## Metabolites of Oldenlandia corymbosa flowers (negative-mode targeted LC-MS/MS)

Oldenlandia corymbosa is a small annual herb of the coffee family (Rubiaceae) and a close relative of the medicinal herb Oldenlandia diffusa. Flowers were collected at flowering from plants grown at a plantation, with each sample pooled from several plants. The freeze-dried tissue was extracted in aqueous methanol and measured by widely targeted multiple-reaction-monitoring LC-MS/MS in negative ion mode.

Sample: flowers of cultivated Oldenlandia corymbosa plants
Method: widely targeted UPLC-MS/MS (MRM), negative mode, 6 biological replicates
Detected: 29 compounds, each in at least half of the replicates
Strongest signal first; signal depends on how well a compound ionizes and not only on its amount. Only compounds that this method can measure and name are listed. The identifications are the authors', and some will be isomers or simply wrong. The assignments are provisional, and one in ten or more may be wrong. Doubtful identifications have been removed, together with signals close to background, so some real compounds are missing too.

{"Rank": 1, "Name": "Isoquercitrin"}
{"Rank": 2, "Name": "Coumaroylquinic acid"}
{"Rank": 3, "Name": "Deacetylasperulosidic acid"}
{"Rank": 4, "Name": "1-O-p-Coumaroyl-beta-D-glucose"}
{"Rank": 5, "Name": "Cryptochlorogenic acid"}
{"Rank": 6, "Name": "10-O-Caffeoylgeniposidic acid"}
{"Rank": 7, "Name": "Isochlorogenic acid B"}
{"Rank": 8, "Name": "1-(4-Hydroxybenzoyl)glucose"}
{"Rank": 9, "Name": "4-Hydroxybenzoic acid"}
{"Rank": 10, "Name": "Asperulosidic acid"}
{"Rank": 11, "Name": "Ursolic acid (tentative)"}
{"Rank": 12, "Name": "Ferulic acid (tentative)"}
{"Rank": 13, "Name": "4-Hydroxybenzoic acid glucoside"}
{"Rank": 14, "Name": "Monotropein"}
{"Rank": 15, "Name": "Rutin"}
{"Rank": 16, "Name": "1-O-Vanilloylglucose"}
{"Rank": 17, "Name": "5-p-Coumaroylquinic acid"}
{"Rank": 18, "Name": "Caffeic acid"}
{"Rank": 19, "Name": "Kaempferol 3-sophoroside"}
{"Rank": 20, "Name": "Protocatechuic acid (tentative)"}
{"Rank": 21, "Name": "4-Hydroxybenzaldehyde"}
{"Rank": 22, "Name": "Quinolinic acid"}
{"Rank": 23, "Name": "Geniposidic acid"}
{"Rank": 24, "Name": "Loganic acid"}
{"Rank": 25, "Name": "Phosphoethanolamine"}
{"Rank": 26, "Name": "Phenylacetic acid"}
{"Rank": 27, "Name": "6-O-p-Coumaroylscandoside methyl ester"}
{"Rank": 28, "Name": "10-O-p-Coumaroylgeniposidic acid"}
{"Rank": 29, "Name": "Sinapic acid"}

Isoquercitrin, a flavonol glycoside, gives the strongest signal, with rutin and kaempferol 3-sophoroside also present, alongside coumaroyl- and caffeoylquinic acids. Iridoid glycosides typical of the Rubiaceae, such as deacetylasperulosidic acid and asperulosidic acid, are also prominent, with monotropein at lower signal. Signal in MRM mode depends on each compound's response, so ranks compare signal, not amounts.